# Metabolites detected in the liver of farmed triploid rainbow trout (Oncorhynchus mykiss), positive-ion LC-MS

Farmed triploid rainbow trout from a single full-sibling family were sampled in three body-weight classes (about 0.8, 1.5 and 2.5 kg) during August, when the water reached 20.5 °C, a stressful temperature for this cold-water fish. Livers were removed after a one-day fast and anaesthesia, then extracted with aqueous methanol. Metabolites were profiled by untargeted reverse-phase LC-MS/MS in positive-ion mode and named by spectral library matching.

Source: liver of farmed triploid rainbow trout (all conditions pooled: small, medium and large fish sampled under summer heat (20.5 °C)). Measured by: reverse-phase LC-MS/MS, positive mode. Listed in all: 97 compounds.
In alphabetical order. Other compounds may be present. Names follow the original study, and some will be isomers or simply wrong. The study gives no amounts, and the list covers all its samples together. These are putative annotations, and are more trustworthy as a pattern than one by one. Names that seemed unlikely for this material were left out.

- 2-Aminoadipic acid
- 3-Hydroxy-3-methylglutaric acid
- 3-Methylhistidine
- 4-Guanidinobutanoic acid
- 5'-Methylthioadenosine
- 5-Hydroxylysine
- 6-Phosphogluconic acid
- Adenine
- Adenosine
- Ala-Ala
- Ala-Leu
- Ala-Lys
- Ala-Pro
- Ala-Trp
- Ala-Tyr
- Anserine
- Arginine
- Asparagine
- Astaxanthin
- Biliverdin
- Carnitine
- CDP-choline
- Choline
- Citrulline
- CMP
- Creatine
- Cys-Gly
- Cystathionine
- Cysteine
- Cysteine-glutathione disulfide
- Cystine
- Cytidine
- Dihomo-gamma-linolenic acid
- Dimethylarginine
- FMN
- GABA
- gamma-Glu-Cys
- gamma-Glu-Gln
- gamma-Glu-Glu
- gamma-Glu-Leu
- GDP
- Glutamic acid
- Glutamine
- Glutathione
- Gly-Phe
- Gly-Pro
- Gly-Tyr
- Glycerol 3-phosphate
- Gondoic acid
- Guanidoacetic acid
- Guanine
- Histidine
- Hydroxyproline
- Hypoxanthine
- Inosine
- Kynurenine
- Leu-Pro
- Lysine
- Maltose
- Methionine
- Methionine sulfoxide
- N-Acetylglucosamine
- N-Acetylhistidine
- N6,N6,N6-Trimethyllysine
- N6-Acetyllysine
- NAD+
- Nicotinamide
- Ornithine
- Palmitoylethanolamide
- Phe-Pro
- Phosphoethanolamine
- Phosphoserine
- Pro-Hyp
- Pro-Leu
- Proline
- Pyridoxal 5'-phosphate
- Riboflavin
- S-Adenosylhomocysteine
- S-Adenosylmethionine
- Serine
- Spermidine
- Sphinganine
- Sphingosine
- Taurine
- Taurocholic acid
- Thiamine
- Thr-Leu
- Threonine
- Tryptophan
- Tyr-Ala
- Tyrosine
- UDP
- Uracil
- Val-Phe
- Val-Pro
- Valine
- Xanthine

Amino acids and many small dipeptides dominate the list. Several compounds belong to glutathione and sulfur metabolism (glutathione, gamma-glutamyl peptides, cystathionine, S-adenosylmethionine, S-adenosylhomocysteine). Anserine, an imidazole dipeptide common in fish, was detected, as was the carotenoid astaxanthin, which in farmed trout most likely comes from pigment added to the feed.